## Metabolite changes in bloodstream-form Trypanosoma brucei exposed to the DNA minor groove binder S-MGB-234

Strathclyde minor groove binders (S-MGBs) are synthetic compounds that bind the minor groove of DNA. They are being developed against the trypanosomes that cause animal African trypanosomiasis, and they are not taken up through the transporters used by the older diamidine drugs. Cultured bloodstream-form T. brucei brucei Lister 427 were exposed for 8 hours to S-MGB-234 at five times its EC50, or to the DMSO vehicle alone. Equal numbers of washed parasites were then extracted and profiled by hydrophilic interaction LC-MS.

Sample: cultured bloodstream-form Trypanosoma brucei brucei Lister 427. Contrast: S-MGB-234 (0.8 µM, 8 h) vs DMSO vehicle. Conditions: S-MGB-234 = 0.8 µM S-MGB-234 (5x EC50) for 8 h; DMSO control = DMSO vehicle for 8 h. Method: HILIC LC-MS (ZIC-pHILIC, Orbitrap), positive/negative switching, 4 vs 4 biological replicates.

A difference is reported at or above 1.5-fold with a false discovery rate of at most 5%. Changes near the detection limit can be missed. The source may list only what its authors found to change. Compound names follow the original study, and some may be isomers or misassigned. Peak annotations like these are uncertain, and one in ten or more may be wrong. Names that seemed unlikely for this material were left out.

Of 12 compounds compared, 11 were higher and 1 lower in “S-MGB-234” than in “DMSO control”.

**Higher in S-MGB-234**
Deoxyuridine: 7.3×, 4/4 agree, q=4e-05; Pyridoxine: 7.2×, 4/4 agree, q=0.0003; Hypoxanthine: 4.6×, 4/4 agree, q=4e-05; Cytosine: 3.7×, 4/4 agree, q=4e-05; N6-Acetyllysine: 3.6×, 4/4 agree, q=4e-05; Cytidine: 3×, 4/4 agree, q=4e-05; dCTP: 2.5×, 4/4 agree, q=0.0007; Creatinine: 2.5×, 4/4 agree, q=0.005; Uridine: 2.3×, 4/4 agree, q=0.0003; ADMA: 2.3×, 4/4 agree, q=0.0003; Dihydrouridine: 2×, 4/4 agree, q=0.0002.

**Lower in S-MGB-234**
Pyridoxamine: 2.3×, 4/4 agree, q=0.002.

Most of the metabolites that rose after treatment are pyrimidine and purine nucleosides and bases, including deoxyuridine, cytosine, cytidine, uridine and hypoxanthine, together with dCTP. This pattern points to disturbed nucleotide metabolism, which fits a compound that binds DNA. The list is a small curated set, several annotations rest on mass and predicted retention time, and hypoxanthine is also an ingredient of the culture medium.